**Tiglylglycine**

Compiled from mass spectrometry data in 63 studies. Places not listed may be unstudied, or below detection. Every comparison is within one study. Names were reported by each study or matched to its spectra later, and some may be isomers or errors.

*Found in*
  blood plasma (Homo sapiens): 9 studies
  urine (Homo sapiens): 9 studies
  blood serum (Mus musculus): 6 studies
  feces (Homo sapiens): 5 studies
  liver (Mus musculus): 5 studies
  blood plasma (Bos taurus): 3 studies
  blood serum (Homo sapiens): 3 studies
  blood plasma (Mus musculus): 3 studies
  blood serum (Bos taurus): 2 studies
  feces (Mus musculus): 2 studies
  blood serum (Ovis aries): 2 studies
  blood serum (Rattus norvegicus): 2 studies
  feces (Capra hircus): 1 study
  blood serum (Capra hircus): 1 study
  uterus (Capra hircus): 1 study
  feces (Cervus elaphus): 1 study
  saliva (Homo sapiens): 1 study
  breast milk (Homo sapiens): 1 study
  feces (Manis javanica with Manis pentadactyla): 1 study
  feces (Mus musculus with Romboutsia ilealis): 1 study
  colonic contents (Mus musculus): 1 study
  blood plasma (Ovis aries): 1 study
  urine (Rattus norvegicus): 1 study
  cecal contents (Rattus norvegicus): 1 study
  blood serum (Sus scrofa): 1 study
  blood plasma (Sus scrofa): 1 study

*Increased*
  serum of adult COVID-19 patients without major comorbidities | critical vs asymptomatic COVID-19 | 2.2-fold (n=5)
  serum of adult COVID-19 patients without major comorbidities | fatal vs asymptomatic COVID-19 | 3.7-fold (n=16)
  blood serum of 87-week-old female C57BL/6J mice | calorie restriction (fasted overnight) vs ad libitum feeding (not fasted) | 3.8-fold (n=8)
  blood serum of 87-week-old female C57BL/6J mice | calorie restriction in two meals (fasted overnight) vs ad libitum feeding (not fasted) | 2.4-fold (n=8)

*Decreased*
  feces of Gansu red deer (Cervus elaphus kansuensis) | wild vs captive red deer | 5.5-fold (n=6)